Colon-content lipids (negative ion mode) in Trichinella spiralis-infected versus uninfected C57BL/6 mice

Male C57BL/6 mice were infected with the parasitic nematode Trichinella spiralis and compared with uninfected mice 8 days after infection, when adult worms occupy the small intestine and cause intestinal inflammation. Lipids from colon contents were profiled by reverse-phase LC-MS/MS in negative ion mode. Ceramides and sphingomyelins are membrane sphingolipids, and ceramides are linked to inflammatory signalling.

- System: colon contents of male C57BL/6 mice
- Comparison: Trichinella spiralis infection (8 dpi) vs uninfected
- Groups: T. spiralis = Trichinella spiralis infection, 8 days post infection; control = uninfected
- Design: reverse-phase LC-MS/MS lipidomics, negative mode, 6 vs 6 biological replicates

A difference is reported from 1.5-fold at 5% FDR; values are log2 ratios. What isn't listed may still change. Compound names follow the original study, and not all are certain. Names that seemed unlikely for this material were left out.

Of 40 compounds compared, 8 were higher and 2 lower in “T. spiralis” than in “control”.

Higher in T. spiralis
metabolite,log2 ratio
SM 42:1;O2,+3.0
SM 18:1;O2/16:0,+2.9
SM 42:2;O2,+2.6
SM 40:1;O2,+2.5
Cer 18:1;O2/16:0,+2.2
Cer 18:1;O2/24:1,+2.0
Cer 18:1;O2/20:0,+1.8
Cer 18:1;O2/22:0,+1.6

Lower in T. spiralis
molecule,log2 ratio
PE 16:0_18:1,-1.6
PE 16:0_18:0,-1.3

All eight increases are sphingomyelins or ceramides, while the two decreases are saturated or monounsaturated PE species. Colon contents combine host, microbial and dietary material, so higher sphingolipids may partly reflect more host cells or exudate shed into the lumen of the inflamed gut.